CL 70:2

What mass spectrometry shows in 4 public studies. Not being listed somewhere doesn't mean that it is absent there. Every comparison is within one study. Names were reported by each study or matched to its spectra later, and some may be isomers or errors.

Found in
- cultured cells (Mycolicibacterium smegmatis) [2 studies]
- skin fibroblasts (Homo sapiens) [1 study]
- C2C12 cells (Mus musculus) [1 study]

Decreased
- Mycolicibacterium smegmatis mc2 155 cells grown to mid-log phase in 7H9 medium | patA deletion vs wild type | 2.2x (n=6)